TG 20:5_34:1

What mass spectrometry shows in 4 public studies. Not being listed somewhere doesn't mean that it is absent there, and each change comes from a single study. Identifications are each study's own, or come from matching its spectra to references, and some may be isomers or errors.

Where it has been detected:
- blood serum (Homo sapiens) [1 study]
- blood plasma (Homo sapiens) [1 study]
- breast cancer cell lines (Homo sapiens) [1 study]
- EO771 cells (Mus musculus) [1 study]

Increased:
- palmitoleic acid (5 µM, 2 days) vs DMSO [mouse EO771 breast cancer cells]: 2.2-fold (n=3)